**Erythronolactone**

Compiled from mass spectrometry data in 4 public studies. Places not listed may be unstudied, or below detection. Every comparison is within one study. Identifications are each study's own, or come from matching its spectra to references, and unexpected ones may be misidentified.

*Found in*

• urine (Homo sapiens): 1 study
• shoot (Lotus burttii): 1 study
• shoot (Lotus corniculatus): 1 study
• shoot (Lotus creticus): 1 study
• shoot (Lotus filicaulis): 1 study
• shoot (Lotus japonicus): 1 study
• shoot (Lotus tenuis): 1 study
• shoot (Lotus uliginosus): 1 study
• leaf (Nicotiana tabacum): 1 study
• whole plant (Spirodela polyrhiza): 1 study

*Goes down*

• NaCl up to 150 mM vs no added salt — shoots of Lotus filicaulis plants — 1.6-fold (n=6)